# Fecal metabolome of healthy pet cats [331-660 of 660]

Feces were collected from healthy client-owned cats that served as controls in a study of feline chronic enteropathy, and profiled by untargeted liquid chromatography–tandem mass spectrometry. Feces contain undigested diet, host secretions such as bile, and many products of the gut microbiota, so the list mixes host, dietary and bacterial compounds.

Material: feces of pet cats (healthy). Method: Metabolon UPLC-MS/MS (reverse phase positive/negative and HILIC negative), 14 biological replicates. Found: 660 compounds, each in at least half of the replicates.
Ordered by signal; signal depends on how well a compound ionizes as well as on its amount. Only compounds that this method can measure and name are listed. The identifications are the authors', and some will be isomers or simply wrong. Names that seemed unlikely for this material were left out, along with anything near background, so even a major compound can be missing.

Pimelic acid
FA 19:1
Cytosine
2-Hydroxybehenic acid
Pyrraline
Leu-Gln (tentative)
PC 18:1_18:2 (tentative)
Sedoheptulose
myo-Inositol
2-Hydroxystearic acid — seen in 13 of 14
N-Formylmethionine
5alpha-Pregnane-3beta,20beta-diol monosulfate
Caprylic acid
Trp-Gly
N-Acetylserine
N-Acetylalanine
4-Hydroxybenzaldehyde
3-Methylglutaric acid or 2-Methylglutaric acid
Phenyllactic acid
2-(4-Hydroxyphenyl)propionic acid — seen in 12 of 14
4-Amino-5-hydroxymethyl-2-methylpyrimidine
N-Acetylphenylalanine
N-Acetylarginine
Arachidoyl ethanolamide (tentative)
Imidazoleacetic acid
6-Hydroxynicotinic acid — seen in 13 of 14
SPH 17:1;O2
Oleanolic acid — seen in 10 of 14
N-Palmitoyl serine — seen in 13 of 14
Sebacic acid
Dihydrouridine — seen in 13 of 14
2-Hydroxynervonic acid (tentative)
2-Oxoarginine (tentative)
LPC 16:0
SM 18:0;O2/16:0 (tentative)
Val-Gln
Lys-Leu
Leu-Gly
Undecanedioic acid
N1-Methyl-2-pyridone-5-carboxamide
cis-Urocanic acid
Pro-Hyp — seen in 11 of 14
Guanidoacetic acid
N-Acetylleucine
Sarcosine — seen in 13 of 14
FA 16:1;DC (tentative) — seen in 13 of 14
Arabonic acid or Xylonic acid — seen in 12 of 14
3-Hydroxyadipic acid (tentative)
2-Hydroxyisocaproic acid
Pseudouridine
21-Hydroxypregnanolone monosulfate
2-Aminoadipic acid
PE 16:0_18:2 — seen in 13 of 14
Ribulose or Xylulose — seen in 12 of 14
Dodecanedioic acid
Cer 32:1;O2 (tentative)
Glycerophosphoethanolamine
Taurolithocholic acid 3-sulfate
2-Acetamidobutanoic acid — seen in 13 of 14
Cer 18:0;O2/18:0 (tentative)
Imidazolelactic acid
FA 12:1
Tetradecanedioic acid
3-Methylhistidine
LPE 16:0
LPC 18:0
SPB 16:1;O2 (tentative)
N-Acetylvaline
N6-Acetyllysine
Glycerophosphocholine
Glycerophosphoglycerol
Deoxyguanosine
Threonic acid — seen in 12 of 14
Levulinic acid — seen in 13 of 14
Cer 18:1;O2/24:2 (tentative)
Cer 18:2;O2/16:0 (tentative)
N2-Acetyllysine
Picolinic acid
Linoleamide — seen in 12 of 14
Indolelactic acid — seen in 13 of 14
N-Acetylneuraminic acid
7-Hydroxycholesterol
HexCer 18:1;O2/16:0 — seen in 13 of 14
3-Hydroxysuberic acid
PE 16:0_18:1 — seen in 11 of 14
2-Hydroxyheptanoic acid (tentative) — seen in 13 of 14
Pyridoxine — seen in 10 of 14
Stigmasterol
Methyl phosphate
Naringenin — seen in 12 of 14
Homoserine — seen in 12 of 14
2-Aminophenol — seen in 13 of 14
Anthranilic acid
Serotonin
Isovalerylglycine — seen in 13 of 14
5-Methyluridine — seen in 12 of 14
Biliverdin — seen in 13 of 14
3-Hydroxymyristic acid
Argininic acid (tentative)
6-Oxopiperidine-2-carboxylic acid
CAR 18:0
PC 18:0_20:4 — seen in 13 of 14
PC 18:2_18:2
Spermidine — seen in 12 of 14
CAR 16:1 (tentative)
2-Hydroxy-3-methylpentanoic acid — seen in 13 of 14
FA 22:2
Valerylphenylalanine
N-Acetylisoleucine
17-Methylstearic acid
5,6-DHET — seen in 13 of 14
3-Hydroxyisobutyric acid — seen in 11 of 14
Glycodeoxycholic acid — seen in 11 of 14
Acetylglycine
3-Hydroxyoleic acid (tentative)
N-Propionylalanine — seen in 13 of 14
Taurochenodeoxycholic acid sulfate — seen in 9 of 14
Thr-Phe
epsilon-(gamma-Glutamyl)lysine
MG 16:1 (tentative) — seen in 12 of 14
Bilirubin (tentative)
Tyrosol
SPB 16:0;O2 (tentative) — seen in 12 of 14
Allantoin — seen in 12 of 14
MG 14:0 — seen in 13 of 14
Taurocholenate sulfate (tentative)
LacCer 18:1;O2/16:0 — seen in 13 of 14
DG 18:1_18:1 (tentative) — seen in 11 of 14
Kynurenine
N6-(1-Carboxyethyl)lysine
PC 16:0_20:4
3-Hydroxysebacic acid
FAHFA 18:1/18:0;O — seen in 11 of 14
Mevalonolactone — seen in 10 of 14
3-Hydroxydodecanoic acid
N-Carbamoylalanine
5-Hydroxyhexanoic acid — seen in 13 of 14
2-Hydroxydecanoic acid
Diaminopimelic acid — seen in 12 of 14
Phosphocholine
LPG 16:0 (tentative)
1-Methyluric acid — seen in 13 of 14
Vanillin
Thiamine monophosphate — seen in 10 of 14
Retinol
N-Acetylfelinine (tentative) — seen in 13 of 14
Lanosterol
N-Palmitoleoyltaurine (tentative) — seen in 12 of 14
Phenylacetylglycine — seen in 10 of 14
Dimethylglycine — seen in 12 of 14
CAR 20:1 (tentative)
N-Acetyltryptophan
Heptadecanoyl ethanolamide (tentative)
Heptanoic acid — seen in 12 of 14
Dihomo-gamma-linolenoyl ethanolamide
Citric acid — seen in 13 of 14
Palmitoleoyl ethanolamide (tentative)
Ergosterol — seen in 12 of 14
Equol sulfate — seen in 12 of 14
5-Hydroxyindoleacetic acid
4-Hydroxycinnamic acid
8-Hydroxyoctanoic acid
Indole-3-carboxylic acid
p-Cresol — seen in 10 of 14
SM 18:1;O2/18:0
PC 16:0_16:0
Tyr-Gly
N-Oleoyl taurine
7,12-Diketolithocholic acid
Isobutyrylglycine — seen in 13 of 14
DG 16:1_18:2 (tentative)
4-Acetamidobenzoic acid — seen in 13 of 14
3beta-Hydroxy-5-cholestenoic acid
Thioproline
Ribonic acid — seen in 7 of 14
Tyramine O-sulfate — seen in 13 of 14
S-Sulfocysteine
SM 18:1;O2/24:1 or SM 18:2;O2/24:0 (tentative)
3-Hydroxystearic acid — seen in 13 of 14
Cer 40:2;O2 (tentative) — seen in 10 of 14
LPC 18:1 — seen in 13 of 14
N-Glycolylneuraminic acid
Syringic acid — seen in 11 of 14
Sinapic acid — seen in 13 of 14
alpha-CEHC
N-Acetylcitrulline
Hypaphorine — seen in 7 of 14
5alpha-Pregnan-3beta,20beta-diol monosulfate — seen in 10 of 14
N-Acetylglucosaminylasparagine
Vanillic acid — seen in 11 of 14
2-Aminophenol sulfate — seen in 7 of 14
2-Aminoheptanoic acid
HexCer 18:1;O2/18:0 — seen in 13 of 14
Dihydrothymine — seen in 9 of 14
N-Acetyltyrosine — seen in 11 of 14
CAR 16:0 — seen in 11 of 14
N-Palmitoylglycine
Coprostanol — seen in 7 of 14
3-Hydroxyhexanoic acid — seen in 12 of 14
dTMP — seen in 13 of 14
Genistein sulfate (tentative) — seen in 10 of 14
MG 18:3 — seen in 9 of 14
N-Oleoylglycine — seen in 12 of 14
o-Tyrosine — seen in 13 of 14
4-Hydroxyphenylpyruvic acid — seen in 13 of 14
His-Ala — seen in 13 of 14
LPE P-18:0 (tentative) — seen in 13 of 14
Phenylpyruvic acid
DG 18:0_18:2 (tentative) — seen in 12 of 14
Protoporphyrin IX — seen in 12 of 14
Linoleoylglycine — seen in 13 of 14
Cysteic acid
Ectoine — seen in 13 of 14
gamma-Glu-Lys — seen in 12 of 14
DG 16:0_18:1 (tentative) — seen in 12 of 14
CAR 18:1 — seen in 7 of 14
8-Hydroxyguanine
5-Hydroxydecanoic acid — seen in 13 of 14
3-(3-Hydroxyphenyl)propionic acid sulfate — seen in 10 of 14
Felinine — seen in 7 of 14
FA 12:1;DC (tentative)
Dimethylmalonic acid — seen in 9 of 14
Butyrylglutamine or Isobutyrylglutamine
Glucosamine 6-sulfate — seen in 12 of 14
Phenol sulfate — seen in 12 of 14
5-Methylcytosine — seen in 13 of 14
5beta-Cholestane-3alpha,7alpha,12alpha-triol — seen in 12 of 14
Homogentisic acid
CAR 18:1;DC (tentative) — seen in 11 of 14
LPG 18:1 (tentative)
Glycerol 3-phosphate
LPE 18:0
3-Hydroxyoctanoic acid — seen in 10 of 14
Cys-Gly — seen in 10 of 14
Soyasaponin I — seen in 9 of 14
CAR 20:0 (tentative) — seen in 13 of 14
3-(2-Hydroxyphenyl)propanoic acid — seen in 7 of 14
1-Methyladenine — seen in 7 of 14
PE P-18:0/20:4 (tentative) — seen in 9 of 14
Pheophytin a — seen in 10 of 14
Propionylglycine — seen in 11 of 14
LPI 18:0 — seen in 11 of 14
CAR 18:0;DC (tentative) — seen in 11 of 14
N-Stearoyltaurine — seen in 11 of 14
LPC 18:2 — seen in 10 of 14
2-Hydroxyoleic acid — seen in 7 of 14
Guanosine — seen in 9 of 14
Hippuric acid — seen in 9 of 14
Dihydrouracil — seen in 8 of 14
Secoisolariciresinol — seen in 11 of 14
Glycerophosphoinositol (tentative) — seen in 11 of 14
SM 33:1;O2 (tentative) — seen in 11 of 14
PC 16:0_16:1 (tentative) — seen in 12 of 14
LPE P-16:0 (tentative) — seen in 12 of 14
N-Stearoylserine (tentative) — seen in 12 of 14
Xanthurenic acid — seen in 10 of 14
3-Hydroxycinnamic acid — seen in 11 of 14
CAR 5:0 — seen in 9 of 14
Mannitol or Sorbitol — seen in 8 of 14
SM 38:1;O2 (tentative) — seen in 9 of 14
gamma-CEHC — seen in 13 of 14
CAR 24:0 (tentative)
AMP — seen in 9 of 14
CAR 22:5 (tentative) — seen in 10 of 14
N-Palmitoyltaurine — seen in 8 of 14
2-Methylcitric acid or Homocitric acid
CAR 18:2 (tentative) — seen in 8 of 14
Allothreonine — seen in 10 of 14
Dihydroorotic acid — seen in 9 of 14
CAR 22:0 (tentative) — seen in 13 of 14
DG 18:3_18:3 (tentative) — seen in 7 of 14
Apigenin — seen in 8 of 14
dCMP — seen in 9 of 14
MG 15:0 — seen in 7 of 14
N-Linoleoyltaurine (tentative) — seen in 10 of 14
Carnosine — seen in 12 of 14
CAR 14:0 — seen in 10 of 14
N-Oleoyl serine — seen in 12 of 14
N-Acetylkynurenine — seen in 13 of 14
2'-O-Methyluridine — seen in 12 of 14
CAR 24:1 (tentative) — seen in 11 of 14
N,N'-Diacetylchitobiose — seen in 10 of 14
4-Hydroxyphenylacetic acid sulfate — seen in 7 of 14
CAR 14:1 (tentative) — seen in 10 of 14
DG 34:3 (tentative) — seen in 10 of 14
Adenylyl-(3'-5')-uridine — seen in 9 of 14
Xanthosine — seen in 10 of 14
10-Hydroxydecanoic acid — seen in 11 of 14
Phenylacetylalanine — seen in 13 of 14
5alpha-Pregnane-diol disulfate — seen in 13 of 14
alpha-CEHC sulfate — seen in 12 of 14
Caffeic acid — seen in 7 of 14
N1,N12-Diacetylspermine — seen in 7 of 14
2-Oxo-4-methylthiobutanoic acid — seen in 11 of 14
Adenylyladenosine (tentative) — seen in 10 of 14
LPE 18:1 — seen in 10 of 14
DGDG 16:0_18:2 (tentative) — seen in 7 of 14
N-Acetylcarnosine — seen in 8 of 14
Valerylglutamine — seen in 9 of 14
Quinolinic acid — seen in 13 of 14
Pterin
PE 18:0_20:4 — seen in 9 of 14
2',3'-Cyclic UMP — seen in 11 of 14
Methionine sulfone — seen in 11 of 14
Galactosylhydroxylysine — seen in 7 of 14
PC 16:0_22:6 — seen in 9 of 14
Indoleacrylic acid — seen in 11 of 14
PC 16:0_18:0 — seen in 9 of 14
gamma-Glu-Ile (tentative) — seen in 8 of 14
Nicotinic acid mononucleotide — seen in 7 of 14
11-Ketoetiocholanolone sulfate — seen in 8 of 14
dAMP — seen in 7 of 14
5'-Methylthioadenosine — seen in 7 of 14
SM 42:3;O2 (tentative) — seen in 8 of 14
N-Phenylacetylphenylalanine — seen in 10 of 14
Saccharopine — seen in 7 of 14
Taurohyodeoxycholic acid — seen in 7 of 14
DG 18:2_20:4 (tentative) — seen in 7 of 14
Aconitic acid — seen in 8 of 14
LPG 18:0 — seen in 9 of 14
Pheophorbide A — seen in 7 of 14
Indoleacetylglycine — seen in 8 of 14
Cystine — seen in 8 of 14
1-Carboxyethylleucine — seen in 12 of 14
4-Methylcatechol sulfate — seen in 10 of 14
Cysteinesulfinic acid — seen in 11 of 14
Cinnamic acid — seen in 7 of 14
LPG 18:2 (tentative) — seen in 7 of 14
1-Carboxyethylphenylalanine — seen in 9 of 14
gamma-Glu-Gln — seen in 7 of 14